Metformin versus untreated human HepG2 liver cancer cells in glucose-free medium, 3 h

HepG2 hepatocellular carcinoma cells were switched to glucose-free DMEM with or without 2.5 mM metformin and sampled after 3 h. The study used this design to separate effects of metformin from those that depend on glucose metabolism. Metformin inhibits mitochondrial complex I. Metabolites were measured by GC-MS.

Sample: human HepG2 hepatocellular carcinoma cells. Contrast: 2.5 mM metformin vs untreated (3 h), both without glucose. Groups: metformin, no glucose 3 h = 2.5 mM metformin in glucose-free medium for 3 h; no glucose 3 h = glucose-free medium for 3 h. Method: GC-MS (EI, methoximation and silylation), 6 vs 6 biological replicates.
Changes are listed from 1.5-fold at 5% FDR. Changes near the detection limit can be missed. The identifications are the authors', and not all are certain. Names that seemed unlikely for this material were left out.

Of 30 compounds tested, 1 was higher and none lower in “metformin, no glucose 3 h” than in “no glucose 3 h”.

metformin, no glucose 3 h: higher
Hypoxanthine [4.6×, 6/6 agree]

Hypoxanthine, a purine base, rises early on in metformin-treated cells without glucose.